Metabolites reported in plasma of COVID-19 patients progressing from non-severe to severe disease

Leftover blood plasma was taken from hospitalized COVID-19 patients at a non-severe time point and again after they had progressed to severe disease. The plasma was heated at 56 °C for 30 minutes to inactivate the virus, then extracted with ethanol and methanol. The extract was profiled by reverse-phase liquid chromatography-tandem mass spectrometry in positive ion mode. The names cover both time points together.

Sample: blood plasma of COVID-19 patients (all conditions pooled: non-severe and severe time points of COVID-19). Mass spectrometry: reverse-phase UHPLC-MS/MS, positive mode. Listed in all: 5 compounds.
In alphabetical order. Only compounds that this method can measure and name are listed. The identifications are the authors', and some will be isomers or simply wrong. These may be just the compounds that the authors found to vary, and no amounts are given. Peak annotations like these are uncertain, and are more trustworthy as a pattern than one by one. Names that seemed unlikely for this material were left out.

• Arginine
• CAR 14:2
• CAR 8:0;OH
• Creatine
• LPE 18:0

The short list includes arginine and creatine, which share arginine and creatine metabolism, along with two acylcarnitines (a tetradecadienoyl and a hydroxyoctanoyl species) and a saturated lysophosphatidylethanolamine. No amounts are given, so the list shows which compounds were detected, not how much of each there was. All samples were heat-treated before extraction, which may have altered heat-labile compounds.